## Fecal metabolites of captive Gansu red deer (Cervus elaphus kansuensis), negative-ion LC-MS

Fresh feces were collected right after defecation from Gansu red deer, a subspecies of red deer found only in China, kept on a forest farm and fed by hand all year. Small molecules were extracted with acetonitrile and methanol, separated by reversed-phase chromatography and detected by high-resolution mass spectrometry in negative-ion mode. Feces combine undigested diet, host secretions such as bile and the products of the gut microbes.

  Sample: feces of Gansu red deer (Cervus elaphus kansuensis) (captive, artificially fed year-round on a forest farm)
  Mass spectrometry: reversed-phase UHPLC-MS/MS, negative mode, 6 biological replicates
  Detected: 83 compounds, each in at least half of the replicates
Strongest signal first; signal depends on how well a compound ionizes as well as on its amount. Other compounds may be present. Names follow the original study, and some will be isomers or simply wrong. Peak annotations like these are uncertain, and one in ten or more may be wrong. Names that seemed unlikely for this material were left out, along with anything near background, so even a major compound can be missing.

rank	molecule
1	Cholic acid
2	N-Acetylglucosamine
3	Glycocholic acid
4	Trehalose
5	Arachidic acid
6	Suberic acid
7	Glycodeoxycholic acid
8	Adipic acid
9	4-Hydroxybenzaldehyde
10	Quinic acid
11	N-Acetylneuraminic acid
12	Inosine
13	Guanosine
14	Kynurenic acid
15	Glutaric acid
16	Thymidine
17	Uridine
18	3-Hydroxymyristic acid
19	Nonanoic acid
20	Pentadecanoic acid
21	Glutamic acid
22	Syringic acid
23	FA 20:2
24	Arabinose
25	Methylsuccinic acid
26	13-HOTrE
27	Hippuric acid
28	7-Ketodeoxycholic acid
29	3-Hydroxybenzoic acid
30	2-Hydroxyglutaric acid
31	Citric acid
32	Tiglylglycine
33	Gluconic acid
34	N-Acetylglutamic acid
35	Cinnamic acid
36	Uric acid
37	FA 20:1
38	N-Acetylvaline
39	2-Aminoadipic acid
40	2'-Deoxyinosine
41	Xanthine
42	Uracil
43	Phenylalanine
44	Glyceric acid
45	Citrulline
46	9,10-DiHOME
47	Malic acid
48	LPC 18:1
49	3-Methyl-2-oxobutanoic acid
50	Capric acid
51	Xanthurenic acid
52	Fructose
53	LPE 18:2
54	Biotin
55	Riboflavin
56	Equol
57	Pro-Leu
58	2-Hydroxyisocaproic acid
59	Nonadecanoic acid
60	2-Hydroxyphenylacetic acid
61	Gly-Pro
62	LPC 18:2
63	gamma-Glu-Leu
64	3-Hydroxyanthranilic acid
65	Aspartic acid
66	Fucose
67	FA 13:0
68	Lauric acid
69	Inositol
70	Acetylglycine
71	Propionylglycine
72	p-Cresol
73	Xanthosine
74	N-Acetylornithine
75	Heneicosanoic acid
76	4-Ethylphenol
77	Guanine
78	Allantoin
79	Mannitol
80	4-Pyridoxic acid
81	Threonine
82	Carnitine
83	Arabitol

Bile acids are prominent, with cholic acid and the glycine conjugates glycocholic and glycodeoxycholic acid near the top. Plant-derived compounds (quinic acid and the phenolics syringic and 3-hydroxybenzoic acid and 4-hydroxybenzaldehyde) sit alongside microbial products such as hippuric acid and equol, as expected for a ruminant on a plant diet. Signal intensity depends on how well each compound ionizes, so the order is only a rough guide to amount.